Lipids detected in colonic mesenteric fat of wild-type Wuzhishan pigs by negative-ion LC-MS

Mesenteric fat lies in the folds of peritoneum that carry vessels to the gut. The colonic part of it was sampled from 11-month-old female wild-type Wuzhishan pigs after a 24-hour fast; these animals were controls for pigs lacking both apolipoprotein E and the LDL receptor. Extracts were analysed by C30 reversed-phase LC-MS in negative-ion mode, which captures free fatty acids, lysophospholipids and sphingolipids better than triacylglycerols.

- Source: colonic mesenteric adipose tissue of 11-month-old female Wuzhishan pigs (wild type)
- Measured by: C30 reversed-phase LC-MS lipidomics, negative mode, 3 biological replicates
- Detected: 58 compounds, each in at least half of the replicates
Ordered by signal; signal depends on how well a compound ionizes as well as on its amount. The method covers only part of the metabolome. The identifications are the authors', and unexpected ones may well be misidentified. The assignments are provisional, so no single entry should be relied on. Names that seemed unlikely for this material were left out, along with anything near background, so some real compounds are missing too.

| Rank | Compound | Detected in |
| --- | --- | --- |
| 1 | Oleic acid | 3/3 |
| 2 | Arachidonic acid | 3/3 |
| 3 | TG 18:0_18:1_18:1 | 3/3 |
| 4 | Stearic acid | 3/3 |
| 5 | Docosapentaenoic acid | 3/3 |
| 6 | Cer 18:1;O2/16:0 | 3/3 |
| 7 | Cer 18:1;O2/24:1 | 3/3 |
| 8 | Cer 18:1;O2/18:0 | 3/3 |
| 9 | Palmitic acid | 3/3 |
| 10 | FA 20:2 | 3/3 |
| 11 | Cer 18:1;O2/24:0 | 3/3 |
| 12 | Adrenic acid | 3/3 |
| 13 | LPC 18:2 | 3/3 |
| 14 | LPE 20:4 | 3/3 |
| 15 | Gondoic acid | 3/3 |
| 16 | MG 18:0 | 3/3 |
| 17 | DG 16:1_18:1 | 3/3 |
| 18 | LPC 16:0 | 3/3 |
| 19 | DG 18:1_18:1 | 3/3 |
| 20 | MG 16:0 | 3/3 |
| 21 | DG 18:1_18:2 | 3/3 |
| 22 | Cer 18:1;O2/23:0 | 3/3 |
| 23 | LPC 18:1 | 3/3 |
| 24 | PE P-18:1/22:6 | 3/3 |
| 25 | Cer 18:1;O2/22:0 | 3/3 |
| 26 | Cholesterol sulfate | 3/3 |
| 27 | LPE P-16:0 | 3/3 |
| 28 | Gb3 18:1;O2/16:0 | 3/3 |
| 29 | LPE 18:1 | 3/3 |
| 30 | DG 16:0_18:0 | 3/3 |
| 31 | Cer 18:1;O2/20:0 | 2/3 |
| 32 | PE P-18:0/20:5 | 3/3 |
| 33 | LPC 20:4 | 3/3 |
| 34 | Cer 18:0;O2/16:0 | 3/3 |
| 35 | Dihomo-gamma-linolenic acid | 3/3 |
| 36 | DG 18:0_18:1 | 3/3 |
| 37 | Palmitoleic acid | 3/3 |
| 38 | HexCer 18:1;O2/16:0 | 3/3 |
| 39 | DG 18:0_18:0 | 3/3 |
| 40 | LPE 16:0 | 3/3 |
| 41 | PE P-18:0/22:6 | 3/3 |
| 42 | LPC P-18:0 | 3/3 |
| 43 | PE P-18:0_20:4 | 3/3 |
| 44 | LPI 20:4 | 3/3 |
| 45 | Cer 18:0;O2/22:0 | 3/3 |
| 46 | LPC O-16:0 | 3/3 |
| 47 | Docosahexaenoic acid | 3/3 |
| 48 | LPC 20:3 | 3/3 |
| 49 | LPC O-18:0 | 3/3 |
| 50 | LPE 22:4 | 3/3 |
| 51 | PS 18:1_22:6 | 3/3 |
| 52 | LPC P-16:0 | 3/3 |
| 53 | PE 16:0_22:6 | 3/3 |
| 54 | PE P-16:0/16:1 | 3/3 |
| 55 | Myristic acid | 3/3 |
| 56 | FA 24:1 | 2/3 |
| 57 | LPC 16:1 | 3/3 |
| 58 | Palmitoylethanolamide | 3/3 |

Oleic acid leads, followed by arachidonic acid, a stearoyl-dioleoyl triacylglycerol and stearic acid. Ceramides carrying 16:0, 24:1, 18:0 and 24:0 acyl chains are each close to palmitic acid in signal.